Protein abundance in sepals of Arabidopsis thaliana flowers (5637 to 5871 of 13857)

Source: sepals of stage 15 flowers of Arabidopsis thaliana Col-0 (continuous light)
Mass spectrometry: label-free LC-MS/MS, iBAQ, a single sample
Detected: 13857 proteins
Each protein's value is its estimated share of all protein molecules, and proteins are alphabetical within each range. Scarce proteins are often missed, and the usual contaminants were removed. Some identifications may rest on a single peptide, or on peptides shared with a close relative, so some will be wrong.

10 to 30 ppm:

| symbol | accession | name |
| --- | --- | --- |
| AAE20 | Q9SS01 | Benzoate--CoA ligase, peroxisomal |
| ABCB19 | Q9LJX0 | ABC transporter B family member 19 |
| ABCI17 | Q9C9W0 | ABC transporter I family member 17 |
| ARAC4 | Q38919 | Rac-like GTP-binding protein ARAC4 |
| ARC5 | Q84N64 | Dynamin-like protein ARC5 |
| At1g01440 | AT1G01440 | (thale cress) hypothetical protein |
| At1g02180 | AT1G02180 | Ferredoxin-like protein |
| At1g06620 | Q84MB3 | 1-aminocyclopropane-1-carboxylate oxidase homolog 1 |
| At1g06840 | C0LGD7 | Probable LRR receptor-like serine/threonine-protein kinase At1g06840 |
| AT1G24560 | AT1G24560 |  |
| At1g30300 | AT1G30300 | (thale cress) hypothetical protein |
| At1g33680 | AT1G33680 | KH domain-containing protein |
| At1g49470 | AT1G49470 | At1g49470 |
| At1g51250 | AT1G51250 | Uncharacterized protein |
| At1g52320 | AT1G52320 | Kinesin-like protein |
| At1g56140 | C0LGH3 | Probable LRR receptor-like serine/threonine-protein kinase At1g56140 |
| At1g60080 | AT1G60080 | Ribosomal RNA-processing protein 43 |
| At1g65220 | AT1G65220 | W2 domain-containing protein |
| AT1G67580 | AT1G67580 |  |
| At1g71170 | Q9C991 | Probable 3-hydroxyisobutyrate dehydrogenase-like 2, mitochondrial |
| At1g73940 | AT1G73940 | (thale cress) hypothetical protein |
| At1g74530 | AT1G74530 | At1g74530 |
| At1g77930 | AT1G77930 | J domain-containing protein |
| At2g17350 | AT2G17350 | At2g17350 |
| At2g21590 | Q9SIK1 | Probable glucose-1-phosphate adenylyltransferase large subunit, chloroplastic |
| At2g35920 | F4ILR7 | DExH-box ATP-dependent RNA helicase DExH1 |
| At2g37680 | AT2G37680 | Glucose-induced degradation-like protein |
| At2g40800 | AT2G40800 | (thale cress) hypothetical protein |
| At2g47340 | AT2G47340 | Pectinesterase inhibitor domain-containing protein |
| AT3G01740 | AT3G01740 |  |
| At3g03160 | AT3G03160 | Endoplasmic reticulum transmembrane protein |
| At3g04620 | AT3G04620 | (thale cress) hypothetical protein |
| At3g07660 | AT3G07660 | Flocculation protein (DUF1296) |
| At3g13410 | AT3G13410 | 2-C-methyl-D-erythritol 4-phosphate cytidylyltransferase |
| AT3G14900 | AT3G14900 |  |
| At3g17300 | AT3G17300 | (thale cress) hypothetical protein |
| At3g19120 | AT3G19120 | AT3g19120/MVI11_3 |
| At3g20920 | AT3G20920 | Translocation protein SEC62 |
| AT3G24420 | AT3G24420 |  |
| At3g26700 | AT3G26700 | non-specific serine/threonine protein kinase |
| At3g27230 | AT3G27230 | At3g27230 |
| At3g28700 | AT3G28700 | Protein arginine methyltransferase NDUFAF7 |
| At3g47630 | AT3G47630 | Phosphatidate cytidylyltransferase, mitochondrial |
| At3g53390 | AT3G53390 | Transducin/WD40 repeat-like superfamily protein |
| At3g57320 | AT3G57320 | Threonine-tRNA ligase 2 |
| At3g60415 | AT3G60415 | Phosphoglycerate mutase family protein |
| At3g60910 | AT3G60910 | S-adenosyl-L-methionine-dependent methyltransferases superfamily protein |
| At4g01790 | AT4G01790 | At4g01790 |
| At4g11790 | AT4G11790 | Uncharacterized protein AT4g11790 |
| At4g12070 | AT4G12070 | Uncharacterized protein At4g12070/F16J13_140 |
| At4g13220 | AT4G13220 | AT4G13220 protein |
| At4g15520 | AT4G15520 | tRNA/rRNA methyltransferase SpoU type domain-containing protein |
| AT4G16200 | AT4G16200 |  |
| At4g17480 | AT4G17480 | Alpha/beta-Hydrolases superfamily protein |
| At4g27750 | AT4G27750 | ISI1 |
| At4g33400 | AT4G33400 | Dem-like protein |
| At5g19130 | AT5G19130 | GPI transamidase component family protein / Gaa1-like family protein |
| At5g38360 | AT5G38360 | Uncharacterized protein At5g38360 |
| At5g41330 | Q9FN67 | BTB/POZ domain-containing protein At5g41330 |
| At5g46230 | AT5G46230 | Uncharacterized protein At5g46230 |
| AT5G51260 | AT5G51260 |  |
| AT5G55210 | AT5G55210 |  |
| At5g56730 | Q9FJT9 | Zinc protease PQQL-like |
| At5g58410 | Q9FGI1 | E3 ubiquitin-protein ligase listerin |
| At5g59480 | AT5G59480 | Putative ripening-related protein-like |
| At5g61530 | Q3E875 | Uncharacterized Rho GTPase-activating protein At5g61530 |
| AT5G63040 | AT5G63040 |  |
| At5g67130 | Q93XX5 | PI-PLC X domain-containing protein At5g67130 |
| ATAB2 | Q9SFB3 | Protein TAB2 homolog, chloroplastic |
| ATG8E | Q8S926 | Autophagy-related protein 8e |
| AXL1 | Q9ZV69 | NEDD8-activating enzyme E1 regulatory subunit AXL |
| BAN | Q9SEV0 | Anthocyanidin reductase |
| BHLH128 | Q8H102 | Transcription factor bHLH128 |
| CAMTA5 | O23463 | Calmodulin-binding transcription activator 5 |
| CDC73 | Q9LJ87 | Protein CDC73 homolog |
| CIPK9 | Q9MAM1 | CBL-interacting serine/threonine-protein kinase 9 |
| CYP71A22 | Q9STL1 | Cytochrome P450 71A22 |
| CYP81D1 | Q9FG65 | Cytochrome P450 81D1 |
| DIR7 | Q9LID5 | Dirigent protein 7 |
| FPGS3 | Q8W035 | Folylpolyglutamate synthase |
| FTA | Q9LX33 | Protein farnesyltransferase/geranylgeranyltransferase type-1 subunit alpha |
| FTSH10 | Q8VZI8 | ATP-dependent zinc metalloprotease FTSH 10, mitochondrial |
| FTSHI5 | F4J3N2 | Probable inactive ATP-dependent zinc metalloprotease FTSHI 5, chloroplastic |
| GATA25 | Q9LRH6 | GATA transcription factor 25 |
| GAUT10 | Q9SKT6 | Probable galacturonosyltransferase 10 |
| GNAT7 | Q94AC8 | GCN5-related N-acetyltransferase 7, chloroplastic |
| GRIP | Q8S2T0 | Protein GRIP |
| HDA6 | Q9FML2 | Histone deacetylase 6 |
| HDT4 | Q9M4T3 | Histone deacetylase HDT4 |
| HVA22K | Q6NLY8 | HVA22-like protein k |
| IQD28 | Q8GZ87 | Protein IQ-DOMAIN 28 |
| JOX1 | Q9SRM3 | Jasmonate-induced oxygenase 1 |
| KU80 | Q9FQ09 | ATP-dependent DNA helicase 2 subunit KU80 |
| LPEAT1 | Q8L7R3 | Lysophospholipid acyltransferase LPEAT1 |
| LRR-RLK | C0LGN2 | Probable leucine-rich repeat receptor-like serine/threonine-protein kinase At3g14840 |
| LSM5 | Q9FKB0 | Sm-like protein LSM5 |
| LUP2 | Q8RWT0 | Amyrin synthase LUP2 |
| MOCS3 | Q9ZNW0 | Adenylyltransferase and sulfurtransferase MOCS3 |
| MOS14 | Q8GUL2 | Transportin MOS14 |
| ndhT | Q9SMS0 | NAD(P)H-quinone oxidoreductase subunit T, chloroplastic |
| NSRA | A1A6K6 | Nuclear speckle RNA-binding protein A |
| NYC1 | Q93ZA0 | Probable chlorophyll(ide) b reductase NYC1, chloroplastic |
| OEP61 | B7ZWR6 | Outer envelope protein 61 |
| OFUT1 | Q8W486 | O-fucosyltransferase 1 |
| OSCA1 | Q9XEA1 | Hyperosmolality-gated Ca2+ permeable channel 1.1 |
| PAB3 | O64380 | Polyadenylate-binding protein 3 |
| PAE9 | B9DFR3 | Pectin acetylesterase 9 |
| PCR10 | Q8S8T8 | Protein PLANT CADMIUM RESISTANCE 10 |
| PETJ | Q93VA3 | Cytochrome c6, chloroplastic |
| PHOT1 | O48963 | Phototropin-1 |
| PME31 | Q9LVQ0 | Pectinesterase 31 |
| RABH1E | Q9LFT9 | Ras-related protein RABH1e |
| RBL2 | Q9CAN1 | RHOMBOID-like protein 2 |
| RH42 | Q8H0U8 | DEAD-box ATP-dependent RNA helicase 42 |
| RICE2 | Q9FNG3 | Protein RISC-INTERACTING CLEARING 3'-5' EXORIBONUCLEASE 2 |
| RPT2 | Q682S0 | Root phototropism protein 2 |
| RTNLB14 | A2RVT6 | Reticulon-like protein B14 |
| SCPL10 | O64810 | Serine carboxypeptidase-like 10 |
| SCPL8 | Q8RUW5 | Serine carboxypeptidase-like 8 |
| SDH3-1 | AT5G09600 |  |
| SEU | Q8W234 | Transcriptional corepressor SEUSS |
| SFP1 | Q94CI7 | Sugar transporter ERD6-like 17 |
| SNL2 | Q9LFQ3 | Paired amphipathic helix protein Sin3-like 2 |
| SNX2B | B9DFS6 | Sorting nexin 2B |
| TOR | Q9FR53 | Serine/threonine-protein kinase TOR |
| TRX1 | P29448 | Thioredoxin H1 |
| VPS28-1 | O65421 | Vacuolar protein sorting-associated protein 28 homolog 1 |
| VSR6 | Q9FYH7 | Vacuolar-sorting receptor 6 |
| WLIN2A | O04193 | LIM domain-containing protein WLIM2a |
| XYLT | Q9LDH0 | Beta-1,2-xylosyltransferase |

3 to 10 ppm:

| gene | accession | name |
| --- | --- | --- |
| ABCB1 | Q9ZR72 | ABC transporter B family member 1 |
| ABCC5 | Q7GB25 | ABC transporter C family member 5 |
| ADT1 | Q9SA96 | Arogenate dehydratase/prephenate dehydratase 1, chloroplastic |
| AMSH3 | Q5PNU3 | AMSH-like ubiquitin thioesterase 3 |
| APR3 | P92980 | 5'-adenylylsulfate reductase 3, chloroplastic |
| ARAC3 | Q38912 | Rac-like GTP-binding protein ARAC3 |
| ARAD1 | Q6DBG8 | Probable arabinosyltransferase ARAD1 |
| ARASP | O80885 | Membrane metalloprotease ARASP, chloroplastic |
| At1g03280 | AT1G03280 | TFIIE-alpha 1 |
| At1g03400 | Q94A78 | 1-aminocyclopropane-1-carboxylate oxidase homolog 4 |
| At1g03440 | AT1G03440 | Leucine-rich repeat (LRR) family protein |
| At1g11200 | AT1G11200 | Organic solute transporter ostalpha protein (DUF300) |
| At1g14620 | AT1G14620 | Large ribosomal subunit protein mL46 |
| At1g17200 | Q8VZQ3 | CASP-like protein 2A1 |
| At1g19240 | AT1G19240 | T29M8.11 |
| At1g24350 | AT1G24350 | AT1G24350 protein |
| AT1G25570 | AT1G25570 |  |
| At1g30070 | AT1G30070 | Calcyclin-binding protein |
| At1g48200 | AT1G48200 | At1g48200 |
| At1g53880 | AT1G53880 | Translation initiation factor eIF2B subunit alpha |
| At1g54020 | Q9C5N8 | GDSL esterase/lipase At1g54020 |
| At1g59520 | AT1G59520 | (thale cress) hypothetical protein |
| At1g65000 | AT1G65000 | At1g65000 |
| At1g66080 | AT1G66080 | Uncharacterized protein |
| At1g71750 | AT1G71750 | Hypoxanthine phosphoribosyltransferase |
| At2g03270 | AT2G03270 | DNA helicase |
| At2g04865 | F4IFD0 | Protein MAIN-LIKE 2 |
| At2g12550 | AT2G12550 | Uncharacterized protein At2g12550 |
| At2g23900 | AT2G23900 | Putative polygalacturonase |
| At2g25530 | AT2G25530 | AFG1-like ATPase family protein |
| At2g32640 | AT2G32640 | Uncharacterized protein At2g32640 |
| At2g38465 | AT2G38465 | Expressed protein |
| At2g44360 | AT2G44360 | Ecotropic viral integration site protein |
| At2g45630 | AT2G45630 | Putative glycerate dehydrogenase |
| At2g48020 | P93051 | Sugar transporter ERD6-like 7 |
| At3g03060 | AT3G03060 | AAA+ ATPase domain-containing protein |
| At3g05190 | Q8W0Z7 | Branched-chain-amino-acid aminotransferase-like protein 1 |
| At3g07810 | AT3G07810 | Putative RNA-binding protein |
| At3g13224 | AT3G13224 | Uncharacterized protein At3g13224 |
| At3g19310 | AT3G19310 | MAP3K protein kinase-like protein |
| At3g58030 | AT3G58030 | E3 ubiquitin-protein ligase RMA |
| At3g59650 | AT3G59650 | Large ribosomal subunit protein mL43 |
| At4g01290 | AT4G01290 | Uncharacterized protein At4g01290 |
| At4g15010 | AT4G15010 | AT4G15010 protein |
| At4g31080 | AT4G31080 | Lunapark zinc ribbon domain-containing protein |
| At4g33740 | AT4G33740 | Myb-like protein X |
| At4g36680 | Q9M065 | Small ribosomal subunit protein mL103 (rPPR7) |
| At4g39880 | AT4G39880 | Large ribosomal subunit protein uL23m |
| At5g02230 | AT5G02230 | Haloacid dehalogenase-like hydrolase (HAD) superfamily protein |
| At5g06770 | Q9FG30 | Zinc finger CCCH domain-containing protein 52 |
| At5g14240 | AT5G14240 | Uncharacterized protein At5g14240 |
| At5g27290 | AT5G27290 | Stress regulated protein |
| At5g38200 | AT5G38200 | Uncharacterized protein |
| At5g45020 | AT5G45020 | AT5g45020/K21C13_21 |
| At5g51220 | AT5G51220 | Uncharacterized protein At5g51220 |
| At5g61910 | AT5G61910 | DCD (Development and Cell Death) domain protein |
| At5g63670 | Q94C60 | Transcription elongation factor SPT4 homolog 2 |
| ATP6-2 | P92547 | ATP synthase subunit a-2 |
| B''ALPHA | Q9XGR4 | Serine/threonine protein phosphatase 2A regulatory subunit B''alpha |
| CALS12 | Q9ZT82 | Callose synthase 12 |
| CAN1 | F4IZC5 | Staphylococcal-like nuclease CAN1 |
| CCR4-4 | A8MS41 | Carbon catabolite repressor protein 4 homolog 4 |
| CDS2 | O49639 | Phosphatidate cytidylyltransferase 2 |
| CINV1 | Q9LQF2 | Alkaline/neutral invertase CINV1 |
| CIPK23 | Q93VD3 | CBL-interacting serine/threonine-protein kinase 23 |
| COB | Q94KT8 | Protein COBRA |
| COX19-2 | AT1G69750 |  |
| CRK2 | Q9LJL9 | CDPK-related kinase 2 |
| CRL | Q9FI46 | Chromophore lyase CRL, chloroplastic |
| CRWN3 | Q9CA42 | Protein CROWDED NUCLEI 3 |
| CYP57 | Q6Q152 | Peptidyl-prolyl cis-trans isomerase CYP57 |
| ELF9 | AT5G16260 |  |
| EML | Q9M9H3 | Embryogenesis-like protein |
| FY | Q6NLV4 | Flowering time control protein FY |
| GG1 | Q9FDX9 | Guanine nucleotide-binding protein subunit gamma 1 |
| GH3.15 | Q8GZ29 | Indole-3-acetic acid-amido synthetase GH3.15 |
| HDA2 | Q944K3 | Histone deacetylase 2 |
| INVB | Q9SW48 | Probable alkaline/neutral invertase B |
| KTI12 | Q9LMH0 | Protein KTI12 homolog |
| LCB2b | Q9M304 | Long chain base biosynthesis protein 2b |
| LCD | Q9M1R1 | L-cysteine desulfhydrase |
| LCV2 | Q9C8C1 | Protein LIKE COV 2 |
| MTR4 | Q9XIF2 | DExH-box ATP-dependent RNA helicase DExH9 |
| NBR1 | Q9SB64 | Protein NBR1 homolog |
| NPF5.1 | Q8VZR7 | Protein NRT1/ PTR FAMILY 5.1 |
| OXA1 | Q42191 | Mitochondrial inner membrane protein OXA1 |
| PHT4;4 | Q8GX78 | Ascorbate transporter, chloroplastic |
| PME34 | Q9M3B0 | Probable pectinesterase/pectinesterase inhibitor 34 |
| PPC6-1 | Q9M8R7 | Probable protein phosphatase 2C 33 |
| PRP40A | B6EUA9 | Pre-mRNA-processing protein 40A |
| PUX11 | Q9ZW74 | Plant UBX domain-containing protein 11 |
| RBL3 | Q9LYP1 | RHOMBOID-like protein 3 |
| RBM25 | Q8VY15 | RNA-binding motif protein 25 |
| RBOHD | Q9FIJ0 | Respiratory burst oxidase homolog protein D |
| RFC2 | Q9CAM7 | Replication factor C subunit 2 |
| RH40 | Q9SQV1 | DEAD-box ATP-dependent RNA helicase 40 |
| RPI4 | Q9FI13 | Probable ribose-5-phosphate isomerase 4, chloroplastic |
| SAC5 | Q8RW97 | Phosphoinositide phosphatase SAC5 |
| SCRL25 | P82644 | Putative defensin-like protein 231 |
| SR | Q2PGG3 | Serine racemase |
| SSL9 | Q9M1J6 | Protein STRICTOSIDINE SYNTHASE-LIKE 9 |
| SYP52 | Q94KK7 | Syntaxin-52 |
| TMN6 | Q9C720 | Transmembrane 9 superfamily member 6 |
| TPR1 | Q0WV90 | Topless-related protein 1 |
| UKL3 | Q8VYB2 | Uridine kinase-like protein 3 |